**1-Octen-3-one**

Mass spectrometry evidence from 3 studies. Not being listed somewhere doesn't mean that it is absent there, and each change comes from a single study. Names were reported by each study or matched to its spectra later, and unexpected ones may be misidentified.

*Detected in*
• berry (Vitis vinifera); 2 studies
• fruiting body (Tuber magnatum); 1 study

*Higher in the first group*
• water deficit vs irrigated, 93 days after anthesis (harvest) [berries of field-grown Vitis vinifera cv. Tocai Friulano grapevines]: 2.2x (n=3)